== Leu-Hyp ==

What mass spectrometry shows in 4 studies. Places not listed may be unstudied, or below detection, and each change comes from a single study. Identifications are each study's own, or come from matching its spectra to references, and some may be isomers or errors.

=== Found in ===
feces (Homo sapiens) [2 studies]
tear fluid (Homo sapiens) [1 study]
feces (Mus musculus) [1 study]